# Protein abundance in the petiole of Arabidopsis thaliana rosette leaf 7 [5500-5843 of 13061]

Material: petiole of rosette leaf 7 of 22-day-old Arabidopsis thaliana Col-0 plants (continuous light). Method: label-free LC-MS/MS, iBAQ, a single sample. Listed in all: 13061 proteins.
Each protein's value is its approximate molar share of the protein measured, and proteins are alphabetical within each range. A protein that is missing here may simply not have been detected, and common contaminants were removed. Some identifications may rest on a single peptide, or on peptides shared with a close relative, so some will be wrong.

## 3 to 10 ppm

| Gene | Protein id | Protein name |
| --- | --- | --- |
| AAE12 | Q9SS00 | Probable acyl-activating enzyme 12, peroxisomal |
| AAO1 | Q7G193 | Indole-3-acetaldehyde oxidase |
| ABC1K7 | B9DGY1 | Protein ACTIVITY OF BC1 COMPLEX KINASE 7, chloroplastic |
| ABCC4 | Q7DM58 | ABC transporter C family member 4 |
| ABCD1 | Q94FB9 | ABC transporter D family member 1 |
| ABCI21 | Q9XF19 | ABC transporter I family member 21 |
| ACR3 | O49285 | ACT domain-containing protein ACR3 |
| AGD14 | Q8RXE7 | Probable ADP-ribosylation factor GTPase-activating protein AGD14 |
| AHL13 | Q940I0 | AT-hook motif nuclear-localized protein 13 |
| ALA1 | P98204 | Phospholipid-transporting ATPase 1 |
| ALB4 | Q9FYL3 | ALBINO3-like protein 1, chloroplastic |
| AN | O23702 | C-terminal binding protein AN |
| ANTR1 | O82390 | Sodium-dependent phosphate transport protein 1, chloroplastic |
| APUM4 | Q9SS47 | Pumilio homolog 4 |
| ASIL1 | Q9SYG2 | Trihelix transcription factor ASIL1 |
| At1g03280 | AT1G03280 | TFIIE-alpha 1 |
| At1g06960 | Q8H1S6 | U2 small nuclear ribonucleoprotein B'' 2 |
| At1g07210 | AT1G07210 | Small ribosomal subunit protein bS18c |
| At1g08530 | AT1G08530 | Chitinase-like protein |
| At1g14060 | AT1G14060 | (thale cress) hypothetical protein |
| At1g14820 | AT1G14820 | AT1G14820 protein |
| At1g15410 | AT1G15410 | Uncharacterized protein At1g15410 |
| At1g16560 | AT1G16560 | Post-GPI attachment to proteins factor 3 |
| At1g16740 | AT1G16740 | 50S ribosomal protein L20 |
| At1g16960 | AT1G16960 | DC-UbP/UBTD2 N-terminal domain-containing protein |
| At1g17330 | AT1G17330 | HD/PDEase domain-containing protein |
| At1g18250 | P50699 | Thaumatin-like protein |
| At1g21370 | AT1G21370 | (thale cress) hypothetical protein |
| At1g30130 | AT1G30130 | At1g30130 |
| At1g30540 | AT1G30540 | N-acetyl-D-glucosamine kinase |
| AT1G34350 | AT1G34350 |  |
| At1g36320 | AT1G36320 | Uncharacterized protein |
| At1g42440 | AT1G42440 | At1g42440/F7F22_7 |
| At1g43900 | Q8VZN9 | Probable protein phosphatase 2C 11 |
| At1g48170 | AT1G48170 | Proteasome assembly chaperone |
| At1g48950 | AT1G48950 | Uncharacterized protein |
| At1g50570 | AT1G50570 | At1g50570 |
| At1g51410 | AT1G51410 | NAD-dependent epimerase/dehydratase domain-containing protein |
| At1g53880 | AT1G53880 | Translation initiation factor eIF2B subunit alpha |
| At1g55265 | AT1G55265 | Uncharacterized protein |
| At1g60080 | AT1G60080 | Ribosomal RNA-processing protein 43 |
| At1g61670 | AT1G61670 | Lung seven transmembrane receptor family protein |
| At1g62850 | AT1G62850 | Class I peptide chain release factor |
| At1g64950 | AT1G64950 | Cytochrome P450 |
| At1g65220 | AT1G65220 | W2 domain-containing protein |
| At1g68650 | Q9SX28 | GDT1-like protein 5 |
| At1g71070 | AT1G71070 | At1g71070/F23N20_6 |
| At1g71530 | AT1G71530 | Protein kinase superfamily protein |
| At1g71810 | Q94BU1 | Uncharacterized aarF domain-containing protein kinase At1g71810, chloroplastic |
| At1g72175 | AT1G72175 | E3 ubiquitin-protein ligase RNF170-like protein (DUF 1232) |
| At1g73240 | AT1G73240 | Nucleoporin protein Ndc1-Nup protein |
| At1g75030 | AT1G75030 | TLP-3 |
| At1g75210 | AT1G75210 | Cytosolic IMP-GMP specific 5-nucleotidase, putative |
| At1g75980 | AT1G75980 | Single hybrid motif superfamily protein |
| At1g78010 | AT1G78010 | TrmE-type G domain-containing protein |
| AT1G79070 | AT1G79070 |  |
| At1g79390 | AT1G79390 | (thale cress) hypothetical protein |
| At1g80180 | Q9SSC1 | MAPK kinase substrate protein At1g80180 |
| At1g80940 | AT1G80940 | F23A5.30 protein |
| At2g01755 | AT2G01755 | DUF7734 domain-containing protein |
| At2g02160 | Q9ZUM0 | Zinc finger CCCH domain-containing protein 17 |
| At2g03430 | AT2G03430 | Putative ankyrin |
| At2g03480 | Q3EC77 | Probable methyltransferase PMT5 |
| At2g04410 | AT2G04410 | RPM1-interacting protein 4 (RIN4) family protein |
| At2g05790 | AT2G05790 | glucan endo-1,3-beta-D-glucosidase |
| At2g12550 | AT2G12550 | Uncharacterized protein At2g12550 |
| At2g13440 | AT2G13440 | Glucose-inhibited division family A protein |
| At2g18330 | AT2G18330 | AAA-type ATPase family protein |
| At2g20550 | AT2G20550 | AT2G20550 protein |
| At2g23120 | AT2G23120 | Expressed protein |
| At2g27900 | AT2G27900 | AT2G27900 protein |
| At2g29290 | Q9ZW13 | Tropinone reductase homolog At2g29290 |
| At2g29590 | AT2G29590 | Acyl-coenzyme A thioesterase 13 |
| At2g30105 | P0C895 | LRR repeats and ubiquitin-like domain-containing protein At2g30105 |
| At2g31710 | AT2G31710 | Vacuolar ATPase assembly integral membrane protein VMA21 homolog |
| At2g31725 | AT2G31725 | (thale cress) hypothetical protein |
| At2g32640 | AT2G32640 | Uncharacterized protein At2g32640 |
| At2g33850 | AT2G33850 | (thale cress) hypothetical protein |
| At2g35540 | AT2G35540 | J domain-containing protein |
| At2g35900 | AT2G35900 | Mal d 1-associated protein |
| At2g35920 | F4ILR7 | DExH-box ATP-dependent RNA helicase DExH1 |
| At2g36480 | AT2G36480 | Uncharacterized protein At2g36480 |
| At2g37020 | AT2G37020 | Translin family protein |
| At2g37990 | Q9SH88 | Ribosome biogenesis regulatory protein homolog |
| At2g41900 | P93755 | Zinc finger CCCH domain-containing protein 30 |
| At2g42230 | AT2G42230 | TBCC domain-containing protein 1 |
| At2g42310 | AT2G42310 | Uncharacterized protein |
| At2g43235 | AT2G43235 | Phosphoribosylformylglycinamidine synthase |
| At2g46140 | O82355 | Desiccation-related protein At2g46140 |
| At3g01560 | AT3G01560 | Proline-rich receptor-like kinase, putative (DUF1421) |
| At3g01660 | AT3G01660 | At3g01660 |
| At3g01920 | AT3G01920 | Threonylcarbamoyl-AMP synthase |
| At3g02220 | AT3G02220 | Small acidic-like protein |
| At3g03590 | AT3G03590 | DM2 domain-containing protein |
| At3g04710 | AT3G04710 | (thale cress) hypothetical protein |
| At3g05190 | Q8W0Z7 | Branched-chain-amino-acid aminotransferase-like protein 1 |
| At3g07170 | AT3G07170 | AT3G07170 protein |
| At3g07690 | Q9S785 | Glycerol-3-phosphate dehydrogenase [NAD(+)] At3g07690, cytosolic |
| At3g09210 | AT3G09210 | (thale cress) hypothetical protein |
| At3g09350 | AT3G09350 | Fes1A |
| At3g11320 | Q5XF09 | Probable sugar phosphate/phosphate translocator At3g11320 |
| At3g12300 | AT3G12300 | BUG22 |
| AT3G12915 | AT3G12915 |  |
| At3g13150 | Q9LK58 | Pentatricopeptide repeat-containing protein At3g13150 |
| AT3G14900 | AT3G14900 |  |
| At3g15590 | Q9LRP6 | Pentatricopeptide repeat-containing protein At3g15590, mitochondrial |
| At3g15710 | AT3G15710 | signal peptidase I |
| At3g17130 | AT3G17130 | Plant invertase/pectin methylesterase inhibitor superfamily protein |
| At3g17365 | AT3G17365 | S-adenosyl-L-methionine-dependent methyltransferases superfamily protein |
| At3g17380 | AT3G17380 | TRAF-like family protein |
| At3g19950 | Q8LPN7 | E3 ubiquitin-protein ligase RING1-like |
| At3g20720 | AT3G20720 | Amino-terminal region of chorein |
| At3g22220 | AT3G22220 | HAT transposon superfamily |
| At3g23530 | AT3G23530 | AT3g23510/MEE5_5 |
| AT3G26780 | AT3G26780 |  |
| At3g42950 | AT3G42950 | Polygalacturonase |
| At3g51130 | Q9SD33 | PHAF1 protein At3g51130 |
| At3g52760 | AT3G52760 | Protein YIP |
| At3g53950 | AT3G53950 | Aldehyde oxidase GLOX |
| At3g54000 | AT3G54000 | (thale cress) hypothetical protein |
| AT3G57220 | AT3G57220 |  |
| At3g58660 | AT3G58660 | (thale cress) hypothetical protein |
| At3g62710 | AT3G62710 | Uncharacterized protein |
| At4g00780 | AT4G00780 | MATH domain-containing protein |
| At4g08690 | AT4G08690 | (thale cress) hypothetical protein |
| At4g10280 | AT4G10280 | (thale cress) hypothetical protein |
| At4g12490 | Q9SU34 | pEARLI1-like lipid transfer protein 2 |
| At4g12900 | AT4G12900 | Gamma interferon responsive lysosomal thiol (GILT) reductase family protein |
| At4g13150 | AT4G13150 | Transmembrane protein |
| AT4G15020 | AT4G15020 |  |
| At4g15790 | AT4G15790 | Uncharacterized protein |
| At4g16710 | AT4G16710 | (thale cress) hypothetical protein |
| At4g22300 | Q8GYK2 | Probable carboxylesterase SOBER1-like |
| At4g23500 | AT4G23500 | Pectin lyase-like superfamily protein |
| At4g24340 | AT4G24340 | At4g24340 |
| At4g24810 | AT4G24810 | Uncharacterized protein At4g24810 |
| At4g27680 | AT4G27680 | 26S proteasome regulatory particle chain RPT6-like protein |
| At4g28100 | Q9SUC9 | Uncharacterized GPI-anchored protein At4g28100 |
| At4g32680 | AT4G32680 | Transmembrane protein |
| At4g37020 | AT4G37020 | Uncharacterized protein |
| At4g38150 | Q9SZL5 | Pentatricopeptide repeat-containing protein At4g38150 |
| At5g01390 | AT5G01390 | J domain-containing protein |
| At5g01460 | Q9M028 | LIMR family protein At5g01460 |
| At5g03610 | Q9LZS7 | GDSL esterase/lipase At5g03610 |
| AT5G04750 | AT5G04750 |  |
| At5g06770 | Q9FG30 | Zinc finger CCCH domain-containing protein 52 |
| At5g09450 | Q94B59 | Pentatricopeptide repeat-containing protein At5g09450, mitochondrial |
| At5g09890 | AT5G09890 | non-specific serine/threonine protein kinase |
| At5g10830 | AT5G10830 | (thale cress) hypothetical protein |
| At5g12190 | Q9FMP4 | Splicing factor 3B subunit 6-like protein |
| At5g12240 | AT5G12240 | Uncharacterized protein |
| At5g14450 | Q9LY84 | GDSL esterase/lipase At5g14450 |
| At5g14460 | AT5G14460 | tRNA pseudouridine(55) synthase |
| At5g15270 | AT5G15270 | RNA-binding KH domain-containing protein |
| At5g15810 | Q9LFU5 | tRNA (guanine(26)-N(2))-dimethyltransferase 1 |
| At5g16210 | AT5G16210 | AT5g16210/T21H19_130 |
| At5g16950 | AT5G16950 | Uncharacterized protein |
| At5g17190 | AT5G17190 | Endoplasmic reticulum transmembrane protein |
| AT5G17440 | AT5G17440 |  |
| AT5G17910 | AT5G17910 |  |
| At5g18250 | AT5G18250 | Transmembrane protein |
| At5g18500 | Q8LEB6 | Probable receptor-like protein kinase At5g18500 |
| At5g22120 | AT5G22120 | Uncharacterized protein At5g22120 |
| At5g23510 | AT5G23510 | Uncharacterized protein |
| At5g27410 | Q9ASR4 | Branched-chain-amino-acid aminotransferase-like protein 2 |
| At5g28630 | AT5G28630 | Uncharacterized protein |
| At5g35200 | Q9LHS0 | Putative clathrin assembly protein At5g35200 |
| At5g37400 | AT5G37400 | Uncharacterized protein At5g37400 |
| At5g40080 | AT5G40080 | Uncharacterized protein |
| At5g40830 | AT5G40830 | S-adenosyl-L-methionine-dependent methyltransferases superfamily protein |
| At5g45490 | Q9FHI7 | Probable disease resistance protein At5g45490 |
| AT5G46870 | AT5G46870 |  |
| AT5G47950 | AT5G47950 |  |
| AT5G50050 | AT5G50050 |  |
| At5g51140 | Q9LU60 | RNA pseudouridine synthase 7 |
| At5g51180 | AT5G51180 | DUF676 domain-containing protein |
| At5g52960 | AT5G52960 | (thale cress) hypothetical protein |
| At5g53310 | AT5G53310 | (thale cress) hypothetical protein |
| AT5G54870 | AT5G54870 |  |
| At5g55450 | AT5G55450 | (thale cress) hypothetical protein |
| At5g58410 | Q9FGI1 | E3 ubiquitin-protein ligase listerin |
| At5g58950 | AT5G58950 | At5g58950 |
| AT5G62360 | AT5G62360 |  |
| At5g64500 | Q9FLG8 | Probable sphingolipid transporter spinster homolog 2 |
| At5g65960 | AT5G65960 | Uncharacterized protein |
| ATC401 | Q8S9D1 | Pentatricopeptide repeat-containing protein At5g21222 |
| ATRPAC42 | AT1G60850 |  |
| AUG4 | Q8GYM3 | AUGMIN subunit 4 |
| AXL1 | Q9ZV69 | NEDD8-activating enzyme E1 regulatory subunit AXL |
| BASS4 | F4IZC4 | Probable sodium/metabolite cotransporter BASS4, chloroplastic |
| BIG1 | F4JSZ5 | Brefeldin A-inhibited guanine nucleotide-exchange protein 1 |
| CALS12 | Q9ZT82 | Callose synthase 12 |
| CAMTA2 | Q6NPP4 | Calmodulin-binding transcription activator 2 |
| CAR8 | O49303 | Protein C2-DOMAIN ABA-RELATED 8 |
| CBL10 | Q7FRS8 | Calcineurin B-like protein 10 |
| CBP60C | C0SV51 | Calmodulin-binding protein 60 C |
| CDC48E | Q9LZF6 | Cell division control protein 48 homolog E |
| CEP1 | Q9FGR9 | KDEL-tailed cysteine endopeptidase CEP1 |
| CGLD27 | Q9FN15 | Protein CONSERVED IN THE GREEN LINEAGE AND DIATOMS 27, chloroplastic |
| CHER1 | Q94AN2 | Choline transporter protein 1 |
| CHR11 | Q8RWY3 | ISWI chromatin-remodeling complex ATPase CHR11 |
| CINV2 | Q67XD9 | Alkaline/neutral invertase CINV2 |
| CKB1 | P40228 | Casein kinase II subunit beta-1 |
| COBL7 | Q8GZ17 | COBRA-like protein 7 |
| CP2 | P0DO23 | 2-oxoglutarate and iron-dependent oxygenase domain-containing protein CP2 |
| CPK29 | Q8RWL2 | Calcium-dependent protein kinase 29 |
| CPK8 | Q42438 | Calcium-dependent protein kinase 8 |
| CRK17 | Q8L710 | Cysteine-rich receptor-like protein kinase 17 |
| CRK40 | Q9SYS3 | Cysteine-rich receptor-like protein kinase 40 |
| CRR42 | F4K6X0 | Protein CHLORORESPIRATORY REDUCTION 42, chloroplastic |
| CRWN3 | Q9CA42 | Protein CROWDED NUCLEI 3 |
| CRY2 | Q96524 | Cryptochrome-2 |
| CSLC6 | Q9SRT3 | Probable xyloglucan glycosyltransferase 6 |
| CYP75B1 | Q9SD85 | Flavonoid 3'-monooxygenase |
| DEGP14 | Q3E6S8 | Putative protease Do-like 14 |
| ECA4 | Q9XES1 | Calcium-transporting ATPase 4, endoplasmic reticulum-type |
| ECT1 | Q3MK94 | YTH domain-containing protein ECT1 |
| ELP1 | Q9FNA4 | Elongator complex protein 1 |
| ENDO4 | F4JJL0 | Endonuclease 4 |
| EX1 | Q93YW0 | Protein EXECUTER 1, chloroplastic |
| EXL2 | Q9FE06 | Protein EXORDIUM-like 2 |
| EXO1 | Q8L6Z7 | Exonuclease 1 |
| EXPA8 | O22874 | Expansin-A8 |
| FATB | Q9SJE2 | Palmitoyl-acyl carrier protein thioesterase, chloroplastic |
| FHA2 | Q9SFV2 | FHA domain-containing protein FHA2 |
| FKBP53 | Q93ZG9 | Peptidyl-prolyl cis-trans isomerase FKBP53 |
| FLZ6 | Q9SGZ8 | FCS-Like Zinc finger 6 |
| GFT1 | Q84L08 | GDP-fucose transporter 1 |
| GH3.9 | O82243 | Putative indole-3-acetic acid-amido synthetase GH3.9 |
| GN | Q42510 | ARF guanine-nucleotide exchange factor GNOM |
| GPAT9 | Q8GWG0 | Glycerol-3-phosphate acyltransferase 9 |
| GPT | AT2G41490 |  |
| HAG3 | Q93ZR1 | Elongator complex protein 3 |
| HDA15 | Q8GXJ1 | Histone deacetylase 15 |
| HEMA2 | P49294 | Glutamyl-tRNA reductase 2, chloroplastic |
| HIPL1 | Q9SSG3 | HIPL1 protein |
| HLP | Q93Z17 | Large ribosomal subunit protein uL14mz |
| HMGB3 | P93047 | High mobility group B protein 3 |
| HOS15 | Q9FN19 | WD40 repeat-containing protein HOS15 |
| HPR3 | Q9LE33 | Glyoxylate/hydroxypyruvate reductase HPR3 |
| IDD5 | Q9ZUL3 | Protein indeterminate-domain 5, chloroplastic |
| IMPA6 | Q9FWY7 | Importin subunit alpha-6 |
| IREH1 | F4J6F6 | Probable serine/threonine protein kinase IREH1 |
| KCS9 | Q9SIX1 | 3-ketoacyl-CoA synthase 9 |
| KEG | Q9FY48 | E3 ubiquitin-protein ligase KEG |
| KIN13A | Q940B8 | Kinesin-like protein KIN-13A |
| KINB1 | Q84VQ1 | SNF1-related protein kinase regulatory subunit beta-1 |
| KO | Q93ZB2 | Ent-kaurene oxidase, chloroplastic |
| KUA1 | Q9LVS0 | Transcription factor KUA1 |
| LAP3 | Q8RX72 | Leucine aminopeptidase 3, chloroplastic |
| LAX3 | Q9CA25 | Auxin transporter-like protein 3 |
| LCV2 | Q9C8C1 | Protein LIKE COV 2 |
| LSH4 | Q9LW68 | Protein LIGHT-DEPENDENT SHORT HYPOCOTYLS 4 |
| M3KE1 | Q9LJD8 | MAP3K epsilon protein kinase 1 |
| MAIL3 | Q9LNG5 | Serine/threonine-protein phosphatase 7 long form homolog |
| MAMYB | Q9ASQ2 | Transcription factor MAMYB |
| MAPR4 | Q2HIW2 | Membrane-associated progesterone-binding protein 4 |
| MCD1 | Q8GWA7 | Protein MULTIPLE CHLOROPLAST DIVISION SITE 1 |
| MDH3 | Q9FJU0 | Malate dehydrogenase 3, cytoplasmic |
| MEMB11 | Q9SJL6 | Membrin-11 |
| MIP3 | F4IP69 | Sec1 family domain-containing protein MIP3 |
| ML5 | Q8VWF5 | Protein MEI2-like 5 |
| MTERF4 | Q9ZT96 | Transcription termination factor MTERF4, chloroplastic |
| MTN2 | Q7XA67 | 5'-methylthioadenosine/S-adenosylhomocysteine nucleosidase |
| MUB1 | Q9MAB9 | Membrane-anchored ubiquitin-fold protein 1 |
| NAC029 | O49255 | NAC transcription factor 29 |
| NAGLU | Q9FNA3 | Alpha-N-acetylglucosaminidase |
| NAGS1 | Q84JF4 | Probable amino-acid acetyltransferase NAGS1, chloroplastic |
| NAP1 | Q5S2C4 | Protein NAP1 |
| NF-YB11 | Q9ZQH2 | DNA polymerase II subunit B4 |
| NIFU3 | Q84RQ7 | NifU-like protein 3, chloroplastic |
| NPF6.4 | Q9LVE0 | Protein NRT1/ PTR FAMILY 6.4 |
| NRPB7 | P38421 | DNA-directed RNA polymerase II subunit 7 |
| NRT3.1 | Q9FGS5 | High-affinity nitrate transporter 3.1 |
| NUP160 | Q9C811 | Nuclear pore complex protein NUP160 |
| NUP43 | Q24JJ9 | Nuclear pore complex protein NUP43 |
| NUP85 | Q8RXH2 | Nuclear pore complex protein NUP85 |
| OEP24A | Q1H5C9 | Outer envelope pore protein 24A, chloroplastic |
| OFUT36 | Q9FK30 | O-fucosyltransferase 36 |
| PAO2 | Q9SKX5 | Polyamine oxidase 2 |
| PCMP-E38 | Q9FJY9 | Pentatricopeptide repeat-containing protein At5g66500, mitochondrial |
| PER63 | Q9FL16 | Peroxidase 63 |
| PERK6 | Q9LS95 | Putative proline-rich receptor-like protein kinase PERK6 |
| PEX11A | Q9FZF1 | Peroxisomal membrane protein 11A |
| PHF1 | Q8GYE0 | SEC12-like protein 1 |
| PP2A3 | Q07100 | Serine/threonine-protein phosphatase PP2A-3 catalytic subunit |
| PPR336 | Q8LE47 | Small ribosomal subunit protein mS86 (rPPR1) |
| PPX1 | P48529 | Serine/threonine-protein phosphatase PP-X isozyme 1 |
| PROT2 | P92962 | Proline transporter 2 |
| PSB27-2 | Q9ZVZ9 | Photosystem II D1 precursor processing protein PSB27-H2, chloroplastic |
| PUB4 | O22193 | U-box domain-containing protein 4 |
| PUX13 | Q9C5G7 | Plant UBX domain-containing protein 13 |
| PVA43 | Q8LPQ7 | Vesicle-associated protein 4-3 |
| RANBPM | F4HYD7 | Ran-binding protein M homolog |
| RAPTOR1 | Q93YQ1 | Regulatory-associated protein of TOR 1 |
| RBL9 | Q9FFX0 | RHOMBOID-like protein 9, chloroplastic |
| RGTB1 | Q84J75 | Geranylgeranyl transferase type-2 subunit beta 1 |
| RH12 | Q9M2E0 | DEAD-box ATP-dependent RNA helicase 12 |
| RH24 | O22907 | DEAD-box ATP-dependent RNA helicase 24 |
| RPL10A | Q93VT9 | Large ribosomal subunit protein uL16z |
| RPL2-C | Q8VZU4 | Large ribosomal subunit protein uL2my, C-terminal part |
| RPL24C | O22165 | Probable ribosome biogenesis protein RLP24 |
| RPN3B | Q9LQR8 | 26S proteasome non-ATPase regulatory subunit 3 homolog B |
| RPS12 | P92532 | Small ribosomal subunit protein uS12m |
| RPS2D | Q9SCM3 | Small ribosomal subunit protein uS5w |
| SCO2 | Q93YN0 | Protein disulfide-isomerase SCO2 |
| SCPL10 | O64810 | Serine carboxypeptidase-like 10 |
| SDH7A | Q9C5E8 | Succinate dehydrogenase subunit 7A, mitochondrial |
| SEU | Q8W234 | Transcriptional corepressor SEUSS |
| SF1 | Q9LU44 | Splicing factor-like protein 1 |
| SMC1 | Q6Q1P4 | Structural maintenance of chromosomes protein 1 |
| SMC3 | Q56YN8 | Structural maintenance of chromosomes protein 3 |
| SMU2 | O48713 | Suppressor of mec-8 and unc-52 protein homolog 2 |
| SQE5 | O65404 | Squalene epoxidase 5 |
| SRF1 | Q06BH3 | Protein STRUBBELIG-RECEPTOR FAMILY 1 |
| STP4 | Q39228 | Sugar transport protein 4 |
| SUMM2 | P60838 | Disease resistance protein SUMM2 |
| SWO1 | F4JP43 | Protein SWOLLEN 1 |
| TCP8 | Q9C518 | Transcription factor TCP8 |
| TENA_E | Q9ASY9 | Bifunctional TENA-E protein |
| TERC | F4JZG9 | Thylakoid membrane protein TERC, chloroplastic |
| TGD4 | Q9M903 | Protein TRIGALACTOSYLDIACYLGLYCEROL 4, chloroplastic |
| THO3 | Q9FKT5 | THO complex subunit 3 |
| THO6 | Q8L4M1 | THO complex subunit 6 |
| TOM20-4 | P82805 | Mitochondrial import receptor subunit TOM20-4 |
| TOM2AH1 | Q9SVU4 | Tetraspanin-20 |
| TOR | Q9FR53 | Serine/threonine-protein kinase TOR |
| TTL3 | Q9SIN1 | Inactive TPR repeat-containing thioredoxin TTL3 |
| TYW1 | Q8RXN5 | S-adenosyl-L-methionine-dependent tRNA 4-demethylwyosine synthase |
| UGT72E1 | Q94A84 | UDP-glycosyltransferase 72E1 |
| UGT76C1 | Q9FI99 | UDP-glycosyltransferase 76C1 |
| UGT84A3 | O23401 | UDP-glycosyltransferase 84A3 |
| UKL1 | Q9FKS0 | Uridine/cytidine kinase UKL1, chloroplastic |
| URT1 | O64642 | UTP:RNA uridylyltransferase 1 |
| UTR6 | Q9C5H6 | CMP-sialic acid transporter 3 |
| VSR3 | O80977 | Vacuolar-sorting receptor 3 |
| WAK2 | Q9LMP1 | Wall-associated receptor kinase 2 |
| WDL3 | Q84WL6 | Protein WVD2-like 3 |
| WDR12 | Q9LF27 | Ribosome biogenesis protein WDR12 homolog |
| XEG113 | Q8VXZ5 | Arabinosyltransferase XEG113 |
| XI-H | F4JM19 | Myosin-14 |
| XYN3 | F4JG10 | Endo-1,4-beta-xylanase 3 |
| YLMG1-1 | Q9SRS3 | YlmG homolog protein 1-1, chloroplastic |
| ZW10 | O48626 | Centromere/kinetochore protein zw10 homolog |